## Colon-content lipids in uninfected, Trichinella spiralis-infected and antibiotic-treated infected C57BL/6 mice

Male C57BL/6 mice were left uninfected, infected with the intestinal nematode Trichinella spiralis, or treated with antibiotics to deplete the gut microbiota and then infected. Colon contents were collected 8 days after infection, and lipids were profiled by reverse-phase LC-MS/MS in positive ion mode. Removing the microbiota is reported to weaken the intestinal inflammatory response to the worm.

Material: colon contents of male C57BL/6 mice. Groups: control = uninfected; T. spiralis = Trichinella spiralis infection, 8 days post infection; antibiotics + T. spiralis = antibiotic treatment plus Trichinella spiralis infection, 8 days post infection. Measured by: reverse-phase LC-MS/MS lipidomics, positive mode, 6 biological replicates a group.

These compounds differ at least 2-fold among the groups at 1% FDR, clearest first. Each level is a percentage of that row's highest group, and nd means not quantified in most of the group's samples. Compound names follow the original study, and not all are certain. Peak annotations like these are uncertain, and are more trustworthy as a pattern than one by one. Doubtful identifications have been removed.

| molecule | control | T. spiralis | antibiotics + T. spiralis |
| --- | --- | --- | --- |
| LPC 22:6 | 10 | 100 | 13 |
| SM 36:0;O2 | 8 | 100 | 39 |
| SM 36:1;O2 | 11 | 100 | 36 |
| SM 40:0;O2 | 11 | 100 | 47 |
| CE 22:6 | 13 | 100 | 26 |
| HexCer 18:0;O2/22:0 | 14 | 100 | 54 |
| LPC O-18:0 | 18 | 100 | 24 |

All seven varying lipids peak in infected mice without antibiotics. These are sphingomyelins, a hexosylceramide, LPC 22:6, LPC O-18:0 and CE 22:6. Each sits lower in antibiotic-treated infected mice and lowest in uninfected controls.